Homovanillic acid

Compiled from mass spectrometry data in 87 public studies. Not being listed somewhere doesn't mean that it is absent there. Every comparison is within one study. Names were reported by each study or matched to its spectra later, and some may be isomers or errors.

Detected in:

- feces (Homo sapiens)  12 studies
- blood plasma (Homo sapiens)  11 studies
- feces (Mus musculus)  11 studies
- urine (Homo sapiens)  10 studies
- blood serum (Homo sapiens)  8 studies
- blood serum (Bos taurus)  3 studies
- cecal contents (Mus musculus)  3 studies
- rumen fluid (Bos taurus)  2 studies
- colon contents (Mus musculus)  2 studies
- intestinal contents (Mus musculus)  2 studies
- brain (Mus musculus)  2 studies
- blood plasma (Bos taurus)  1 study
- feces (Bos taurus)  1 study
- blood serum (Capra hircus)  1 study
- cecal contents (Gallus gallus)  1 study
- feces (Gallus gallus)  1 study
- subcutaneous adipose tissue (Gallus gallus domesticus)  1 study
- dried blood spot (Homo sapiens)  1 study
- cerebrospinal fluid (Homo sapiens)  1 study
- anterior insular cortex (Macaca fascicularis)  1 study
- parietal cortex (Macaca fascicularis)  1 study
- primary visual cortex (Macaca fascicularis)  1 study
- feces (Manis javanica with Manis pentadactyla)  1 study
- glioblastoma (Mus musculus)  1 study
- hepatocellular carcinoma (Mus musculus)  1 study
- blood serum (Mus musculus)  1 study
- liver (Mus musculus)  1 study
- gut contents (Mus musculus)  1 study
- entorhinal cortex (Mus musculus)  1 study
- primary visual cortex (Mus musculus)  1 study
- feces (Panthera tigris altaica)  1 study
- feces (Rattus norvegicus)  1 study
- blood serum (Rattus norvegicus)  1 study
- kidney (Rattus norvegicus)  1 study
- cecal contents (Rattus norvegicus)  1 study
- blood plasma (Rattus norvegicus)  1 study

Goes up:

- paeonol 50 mg/kg vs vehicle, both with 3% DSS colitis — feces of male BALB/c mice — 1.9-fold (n=7)
- paeonol 100 mg/kg vs vehicle, both with 3% DSS colitis — feces of male BALB/c mice — 2.9-fold (n=8)
- inflammatory bowel disease vs healthy controls — human feces — 7.3-fold (n=43)

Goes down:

- high vs low susceptibility to doxorubicin-induced heart failure, both doxorubicin-treated — feces of doxorubicin-treated rats — 2.2-fold (n=7)